## TG 18:2_36:1

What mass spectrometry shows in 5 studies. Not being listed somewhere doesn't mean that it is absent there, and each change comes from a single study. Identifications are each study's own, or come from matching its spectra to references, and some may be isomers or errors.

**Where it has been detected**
N/TERT-1 cells (Homo sapiens); 1 study
blood serum (Homo sapiens); 1 study
blood plasma (Homo sapiens); 1 study
breast cancer cell lines (Homo sapiens); 1 study
EO771 cells (Mus musculus); 1 study

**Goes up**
EDTA blood plasma of adults | acute COVID-19 (at hospital admission) vs healthy controls | 1.8x (n=28)
EDTA blood plasma of adults | 6 months after COVID-19 hospitalization vs healthy controls | 1.6x (n=28)